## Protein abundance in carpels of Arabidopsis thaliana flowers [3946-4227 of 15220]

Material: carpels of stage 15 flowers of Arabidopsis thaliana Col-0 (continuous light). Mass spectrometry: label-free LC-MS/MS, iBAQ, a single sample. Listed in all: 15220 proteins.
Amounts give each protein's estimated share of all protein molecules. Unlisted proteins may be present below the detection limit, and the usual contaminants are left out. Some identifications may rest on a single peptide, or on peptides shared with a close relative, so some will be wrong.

LPA3 (Protein LPA3): 33 ppm; AT1G45688: 33 ppm; GPDHC1 (Glycerol-3-phosphate dehydrogenase [NAD(+)] GPDHC1, cytosolic): 33 ppm; PUX10 (Plant UBX domain-containing protein 10): 33 ppm; CTL1 (Chitinase-like protein 1): 33 ppm; ITPK4 (Inositol 1,3,4-trisphosphate 5/6-kinase 4): 33 ppm; AT5G11720: 33 ppm; At5g59480 (Putative ripening-related protein-like): 33 ppm; SPK1 (Guanine nucleotide exchange factor SPIKE 1): 33 ppm; ZEP (Zeaxanthin epoxidase, chloroplastic): 33 ppm; REP (Rab escort protein 1): 33 ppm; At1g32730 (Electron carrier/iron ion-binding protein): 33 ppm; At4g31490 (Coatomer subunit beta-2): 33 ppm; At1g71690 (Uncharacterized protein): 33 ppm; SECA1 (Protein translocase subunit SECA1, chloroplastic): 33 ppm; COG4 (Conserved oligomeric Golgi complex subunit 4): 33 ppm; ATRPC14: 33 ppm; KING1 (SNF1-related protein kinase regulatory subunit gamma-1): 33 ppm.
AT5G05480: 33 ppm; At2g47380 (Probable cytochrome c oxidase subunit 5C-1): 33 ppm; RPI1 (Probable ribose-5-phosphate isomerase 1): 33 ppm; CIPK26 (CBL-interacting serine/threonine-protein kinase 26): 33 ppm; OVA2 (Isoleucine--tRNA ligase, chloroplastic/mitochondrial): 33 ppm; LARP6B (La-related protein 6B): 33 ppm; D14 (Strigolactone esterase D14): 33 ppm; TH2 (Bifunctional TH2 protein, mitochondrial): 33 ppm; At1g23440 ((thale cress) hypothetical protein): 33 ppm; INVE (Alkaline/neutral invertase E, chloroplastic): 33 ppm; RAF1.2 (Rubisco accumulation factor 1.2, chloroplastic): 33 ppm; COX17-2 (Cytochrome c oxidase copper chaperone 2): 33 ppm; VIPP1 (Membrane-associated protein VIPP1, chloroplastic): 33 ppm; PMD1 (Peroxisomal and mitochondrial division factor 1): 33 ppm; PTAC12 (Protein PLASTID TRANSCRIPTIONALLY ACTIVE 12, chloroplastic): 33 ppm; CYP65 (Peptidyl-prolyl cis-trans isomerase CYP65): 33 ppm; At1g69340 ((thale cress) hypothetical protein): 33 ppm; NSRA (Nuclear speckle RNA-binding protein A): 33 ppm.
At4g15520 (tRNA/rRNA methyltransferase SpoU type domain-containing protein): 33 ppm; APUM2 (Pumilio homolog 2): 33 ppm; TMK1 (Receptor protein kinase TMK1): 33 ppm; At1g11480 (Eukaryotic translation initiation factor-like protein): 33 ppm; At5g52970 (Thylakoid lumenal 15.0 kDa protein 2, chloroplastic): 33 ppm; AT2G39851: 32 ppm; HDA5 (Histone deacetylase 5): 32 ppm; At3g07170 (AT3G07170 protein): 32 ppm; At5g18920 (CHCH domain-containing protein): 32 ppm; SRP9 (Signal recognition particle 9 kDa protein): 32 ppm; AT5G36340: 32 ppm; AERO2 (Endoplasmic reticulum oxidoreductin-2): 32 ppm; TPR2: 32 ppm; ABC1 (Protein ABC transporter 1, mitochondrial): 32 ppm; FAD3 (Acyl-lipid omega-3 desaturase (cytochrome b5), endoplasmic reticulum): 32 ppm; RPL27AC (Large ribosomal subunit protein uL15x): 32 ppm; GAD1 (Glutamate decarboxylase 1): 32 ppm; CSLA2 (Glucomannan 4-beta-mannosyltransferase 2): 32 ppm.
At3g10530 (BING4 C-terminal domain-containing protein): 32 ppm; MKK1 (Mitogen-activated protein kinase kinase 1): 32 ppm; At4g13261 (Prolamin-like domain-containing protein): 32 ppm; At5g16400 (Thioredoxin F2, chloroplastic): 32 ppm; EXA1 (Protein ESSENTIAL FOR POTEXVIRUS ACCUMULATION 1): 32 ppm; At1g72480 (Uncharacterized protein At1g72480): 32 ppm; VCL1 (Protein VACUOLELESS1): 32 ppm; ATSEH: 32 ppm; SCPL51 (Serine carboxypeptidase-like 51): 32 ppm; CLPR1 (ATP-dependent Clp protease proteolytic subunit-related protein 1, chloroplastic): 32 ppm; SNAP33 (SNAP25 homologous protein SNAP33): 32 ppm; At1g15480 (Pentatricopeptide repeat-containing protein At1g15480, mitochondrial): 32 ppm; FPS2 (Farnesyl pyrophosphate synthase 2): 32 ppm; At5g59460 (Scarecrow-like transcription factor 11 (SCL11)): 32 ppm; UBC7 (Ubiquitin-conjugating enzyme E2 7): 32 ppm; At3g25940 (DNA-directed RNA polymerase subunit): 32 ppm; TIM14-1 (Mitochondrial import inner membrane translocase subunit TIM14-1): 32 ppm; SPH3 (S-protein homolog 3): 32 ppm.
At3g03060 (AAA+ ATPase domain-containing protein): 32 ppm; At5g44730 ((thale cress) hypothetical protein): 32 ppm; At1g17620 ((thale cress) hypothetical protein): 32 ppm; SEC23E (Protein transport protein SEC23 E): 32 ppm; RPN3B (26S proteasome non-ATPase regulatory subunit 3 homolog B): 32 ppm; At3g03330 (AT3g03330/T21P5_25): 32 ppm; At1g31550 (GDSL esterase/lipase At1g31550): 32 ppm; CKL12 (Casein kinase 1-like protein 12): 32 ppm; At2g47010 (Calcium/calcium/calmodulin-dependent Serine/Threonine-kinase): 32 ppm; At1g67320 (Probable DNA primase large subunit): 32 ppm; RBL (Protein RBL): 32 ppm; TPR4: 32 ppm; At3g15410 (Leucine-rich repeat (LRR) family protein): 32 ppm; At1g62870 (F16P17.2 protein): 32 ppm; AAP1 (Amino acid permease 1): 32 ppm; At3g12170 (Chaperone DnaJ-domain superfamily protein): 32 ppm; AT5G43460: 32 ppm; At5g27760 ((thale cress) hypothetical protein): 32 ppm.
GRXC3 (Glutaredoxin-C3): 32 ppm; At5g08420 (KRR1 small subunit processome component): 32 ppm; SBT4.13 (Subtilisin-like protease SBT4.13): 32 ppm; At5g26110 (non-specific serine/threonine protein kinase): 32 ppm; RID2 (18S rRNA (guanine-N(7))-methyltransferase RID2): 32 ppm; GNA1 (Glucosamine 6-phosphate N-acetyltransferase): 32 ppm; AHA3 (ATPase 3, plasma membrane-type): 32 ppm; AT3G61540: 32 ppm; At1g03350 (BSD domain-containing protein): 32 ppm; UGT92A1 (UDP-glycosyltransferase 92A1): 32 ppm; MPP10 (M phase phosphoprotein 10): 32 ppm; WRKY1 (WRKY transcription factor 1): 32 ppm; At2g34460 (Uncharacterized protein At2g34460, chloroplastic): 32 ppm; MSRB3 (Peptide methionine sulfoxide reductase B3): 32 ppm; UBP2 (Ubiquitin carboxyl-terminal hydrolase 2): 32 ppm; SCPL45 (Serine carboxypeptidase-like 45): 32 ppm; SSL5 (Protein STRICTOSIDINE SYNTHASE-LIKE 5): 32 ppm; ARID3 (AT-rich interactive domain-containing protein 3): 32 ppm.
At2g22795 (Uncharacterized protein): 32 ppm; ATS3A (Embryo-specific protein ATS3A): 32 ppm; RALF23 (Rapid alkalinization factor 23): 32 ppm; PHYB (Phytochrome B): 32 ppm; GPX5 (Probable glutathione peroxidase 5): 32 ppm; DIR19 (Dirigent protein 19): 32 ppm; ASE1 (Amidophosphoribosyltransferase 1, chloroplastic): 32 ppm; At2g33840 (Tyrosine--tRNA ligase 1, cytoplasmic): 32 ppm; SMP2 (Pre-mRNA-splicing factor SLU7-B): 32 ppm; TOR1 (Microtubule-associated protein TORTIFOLIA1): 32 ppm; rpoB (DNA-directed RNA polymerase subunit beta): 32 ppm; KAKU4 (Protein KAKU4): 32 ppm; COBL7 (COBRA-like protein 7): 32 ppm; At1g70500 (endo-polygalacturonase): 32 ppm; AGD7 (ADP-ribosylation factor GTPase-activating protein AGD7): 32 ppm; PBB2 (Proteasome subunit beta type-7-B): 32 ppm; GASA10 (Gibberellin-regulated protein 10): 31 ppm; At3g61180 (RING-type E3 ubiquitin transferase): 31 ppm.
SEP3 (Developmental protein SEPALLATA 3): 31 ppm; XCP2 (Cysteine protease XCP2): 31 ppm; ABCB27 (ABC transporter B family member 27): 31 ppm; At2g40980 (At2g40980): 31 ppm; MED18 (Mediator of RNA polymerase II transcription subunit 18): 31 ppm; ALDH2B7 (Aldehyde dehydrogenase family 2 member B7, mitochondrial): 31 ppm; GMII (Alpha-mannosidase 2): 31 ppm; NPF8.3 (Protein NRT1/ PTR FAMILY 8.3): 31 ppm; SCD1 (DENN domain and WD repeat-containing protein SCD1): 31 ppm; AE7 (Protein AE7): 31 ppm; PPDK (Pyruvate, phosphate dikinase 1, chloroplastic): 31 ppm; CDA6 (Cytidine deaminase 6): 31 ppm; HERK1 (Receptor-like protein kinase HERK 1): 31 ppm; At4g15640 (Adenylyl cyclase): 31 ppm; ELP1 (Elongator complex protein 1): 31 ppm; PPA4 (Soluble inorganic pyrophosphatase 4): 31 ppm; At3g07830 (PGA3): 31 ppm; At2g44525 (NADH dehydrogenase [ubiquinone] 1 alpha subcomplex assembly factor 3): 31 ppm.
At4g39860 (DUF4057 domain-containing protein): 31 ppm; SYD (Chromatin structure-remodeling complex protein SYD): 31 ppm; PER52 (Peroxidase 52): 31 ppm; At3g13060 (YTH domain-containing family protein): 31 ppm; CURT1B (Protein CURVATURE THYLAKOID 1B, chloroplastic): 31 ppm; SEC24C (Protein transport protein SEC24 C): 31 ppm; RZ1C (Glycine-rich RNA-binding protein RZ1C): 31 ppm; UBP5 (Ubiquitin carboxyl-terminal hydrolase 5): 31 ppm; OVA7 (Serine--tRNA ligase, chloroplastic/mitochondrial): 31 ppm; IPUT1 (Inositol phosphorylceramide glucuronosyltransferase 1): 31 ppm; At2g38000 (Chaperone protein dnaJ-like protein): 31 ppm; EXLA2 (Expansin-like A2): 31 ppm; At3g07568 ((thale cress) hypothetical protein): 31 ppm; YCF54 (Protein YCF54, chloroplastic): 31 ppm; SIRB (Sirohydrochlorin ferrochelatase, chloroplastic): 31 ppm; AT5G16550: 31 ppm; KPHMT1 (3-methyl-2-oxobutanoate hydroxymethyltransferase 1, mitochondrial): 31 ppm; THA2 (Probable low-specificity L-threonine aldolase 2): 31 ppm.
CYP57 (Peptidyl-prolyl cis-trans isomerase CYP57): 31 ppm; At5g47570 (NADH dehydrogenase [ubiquinone] 1 beta subcomplex subunit 8, mitochondrial): 31 ppm; GLCAK1 (Glucuronokinase 1): 31 ppm; SYN4 (Sister chromatid cohesion 1 protein 4): 31 ppm; KNAT4 (Homeobox protein knotted-1-like 4): 31 ppm; At1g04660 (Uncharacterized protein): 31 ppm; GOS12 (Golgi SNAP receptor complex member 1-2): 31 ppm; 5FCL (5-formyltetrahydrofolate cyclo-ligase, mitochondrial): 31 ppm; PME48 (Probable pectinesterase 48): 31 ppm; BHLH3 (Transcription factor bHLH3): 31 ppm; TIC (Protein TIME FOR COFFEE): 31 ppm; At5g48370 (HotDog ACOT-type domain-containing protein): 31 ppm; SYP121 (Syntaxin-121): 31 ppm; SWI3C (SWI/SNF complex subunit SWI3C): 31 ppm; At5g03905 (Iron-sulfur assembly protein IscA-like 2, mitochondrial): 31 ppm; SPH19 (S-protein homolog 19): 31 ppm; NRPD2 (DNA-directed RNA polymerases IV and V subunit 2): 31 ppm; ZFWD2 (Zinc finger CCCH domain-containing protein 63): 31 ppm.
At3g57340 (J domain-containing protein): 31 ppm; RNR1 (Ribonucleoside-diphosphate reductase large subunit): 31 ppm; CDC73 (Protein CDC73 homolog): 31 ppm; NFS2 (Cysteine desulfurase 1, chloroplastic): 31 ppm; AT5G48140: 31 ppm; At4g12980 (Cytochrome b561 and DOMON domain-containing protein At4g12980): 31 ppm; At3g04540 (Defensin-like protein 44): 31 ppm; AT3G23570: 31 ppm; NAPRT1 (Nicotinate phosphoribosyltransferase 1): 31 ppm; CXE13 (Probable carboxylesterase 13): 31 ppm; At1g20880 (RNA-binding (RRM/RBD/RNP motifs) family protein): 31 ppm; AT4G14000: 31 ppm; MEBL (Membrane protein of ER body-like protein): 31 ppm; TRX9 (Thioredoxin H9): 31 ppm; At1g65560 (Zinc-binding dehydrogenase family protein): 31 ppm; At2g43110 (At2g43110): 31 ppm; PAP8 (Probable plastid-lipid-associated protein 8, chloroplastic): 31 ppm; COG3 (Conserved oligomeric Golgi complex subunit 3): 31 ppm.
SBT2.1 (Subtilisin-like protease SBT2.1): 31 ppm; UGT74E2 (UDP-glycosyltransferase 74E2): 30 ppm; GPAT8 (Probable glycerol-3-phosphate acyltransferase 8): 30 ppm; PER65 (Peroxidase 65): 30 ppm; At3g60360 (Probable U3 small nucleolar RNA-associated protein 11): 30 ppm; CYP97C1 (Carotene epsilon-monooxygenase, chloroplastic): 30 ppm; At2g16710 (Iron-sulfur assembly protein IscA-like 1, mitochondrial): 30 ppm; ABCG18 (ABC transporter G family member 18): 30 ppm; At1g63060 (Uncharacterized protein): 30 ppm; At1g58280 (Phosphoglycerate mutase-like protein 2): 30 ppm; MED19A (Mediator of RNA polymerase II transcription subunit 19a): 30 ppm; PFK6 (ATP-dependent 6-phosphofructokinase 6): 30 ppm; At1g21480 (Exostosin family protein): 30 ppm; TH1 (Thiamine biosynthetic bifunctional enzyme TH1, chloroplastic): 30 ppm; At4g29870 (At4g29870): 30 ppm; B'GAMMA (Serine/threonine protein phosphatase 2A 59 kDa regulatory subunit B' gamma isoform): 30 ppm; P4H1 (Prolyl 4-hydroxylase 1): 30 ppm; At3g52170 (DNA binding protein): 30 ppm.
RH26 (DEAD-box ATP-dependent RNA helicase 26): 30 ppm; PAE5 (Pectin acetylesterase 5): 30 ppm; At4g33760 (Aspartate--tRNA ligase, chloroplastic/mitochondrial): 30 ppm; RMD5 (Protein RMD5 homolog): 30 ppm; At4g37190 (Protein misato homolog 1): 30 ppm; At5g40190 (RNA ligase/cyclic nucleotide phosphodiesterase family protein): 30 ppm; At2g25800 ((thale cress) hypothetical protein): 30 ppm; At2g35410 (Putative chloroplast RNA binding protein): 30 ppm; CAO (Signal recognition particle 43 kDa protein, chloroplastic): 30 ppm; At2g18330 (AAA-type ATPase family protein): 30 ppm; MOCS2 (Molybdopterin synthase catalytic subunit): 30 ppm; SDN3 (Small RNA degrading nuclease 3): 30 ppm; CMT3 (DNA (cytosine-5)-methyltransferase CMT3): 30 ppm; LST8-1 (Target of rapamycin complex subunit LST8-1): 30 ppm; CYP40 (Peptidyl-prolyl cis-trans isomerase CYP40): 30 ppm; TIC32 (Short-chain dehydrogenase TIC 32, chloroplastic): 30 ppm; KIN11 (SNF1-related protein kinase catalytic subunit alpha KIN11): 30 ppm; At5g09880 (Splicing factor-like protein): 30 ppm.
At2g27260 ((thale cress) hypothetical protein): 30 ppm; OPR1 (12-oxophytodienoate reductase 1): 30 ppm; SWI3A (SWI/SNF complex subunit SWI3A): 30 ppm; At4g37090 (Uncharacterized protein): 30 ppm; UBC1 (Ubiquitin-conjugating enzyme E2 1): 30 ppm; At4g04614 (At4g04614): 30 ppm; At5g14450 (GDSL esterase/lipase At5g14450): 30 ppm; AXL1 (NEDD8-activating enzyme E1 regulatory subunit AXL): 30 ppm; DEGP8 (Protease Do-like 8, chloroplastic): 30 ppm; QCT (Glutaminyl-peptide cyclotransferase): 30 ppm; AHL12 (AT-hook motif nuclear-localized protein 12): 30 ppm; At1g22800 (Putative methyltransferase At1g22800, mitochondrial): 30 ppm; At1g10850 (Receptor-kinase isolog): 30 ppm; ECA2 (Calcium-transporting ATPase 2, endoplasmic reticulum-type): 30 ppm; NADP-ME3 (NADP-dependent malic enzyme 3): 30 ppm; COR47 (Dehydrin COR47): 30 ppm; BAM1 (Beta-amylase 1, chloroplastic): 30 ppm; SGPP (Haloacid dehalogenase-like hydrolase domain-containing protein Sgpp): 30 ppm.
At3g12010 (C18orf8): 30 ppm; FREE1 (Protein FREE1): 30 ppm; EPSIN2 (Clathrin interactor EPSIN 2): 30 ppm; KU80 (ATP-dependent DNA helicase 2 subunit KU80): 30 ppm; BCDH BETA1 (2-oxoisovalerate dehydrogenase subunit beta 1, mitochondrial): 30 ppm; At1g70820 (phosphoglucomutase (alpha-D-glucose-1,6-bisphosphate-dependent)): 30 ppm; SH3P2 (SH3 domain-containing protein 2): 30 ppm; At3g43860 (Endoglucanase 16): 30 ppm; BSK3 (Serine/threonine-protein kinase BSK3): 30 ppm; RH24 (DEAD-box ATP-dependent RNA helicase 24): 30 ppm; At1g05070 (At1g05070/T7A14_6): 30 ppm; At2g31740 (S-adenosyl-L-methionine-dependent methyltransferases superfamily protein): 30 ppm; LOG8 (Cytokinin riboside 5'-monophosphate phosphoribohydrolase LOG8): 30 ppm; At5g64160 ((thale cress) hypothetical protein): 30 ppm; At1g22430 (Alcohol dehydrogenase-like 1): 30 ppm; At3g07660 (Flocculation protein (DUF1296)): 30 ppm; HLL (Large ribosomal subunit protein uL14my): 30 ppm; UGT80A2 (Sterol 3-beta-glucosyltransferase UGT80A2): 30 ppm.
EIF4G (Eukaryotic translation initiation factor 4G): 30 ppm; At3g44380 (Water stress and hypersensitive response domain-containing protein): 30 ppm; CUL4 (Cullin-4): 30 ppm; At1g21680 (DPP6 N-terminal domain-like protein): 30 ppm; At4g25180 (At4g25180): 29 ppm; At4g01040 (Chitinase domain-containing protein 1): 29 ppm; At4g20930 (Probable 3-hydroxyisobutyrate dehydrogenase, mitochondrial): 29 ppm; LSG1-2 (GTPase LSG1-2): 29 ppm; VIP6 (Protein CTR9 homolog): 29 ppm; FC2 (Ferrochelatase-2, chloroplastic): 29 ppm; TOPP3 (Serine/threonine-protein phosphatase PP1 isozyme 3): 29 ppm; At1g10310 (NADPH-dependent pterin aldehyde reductase): 29 ppm.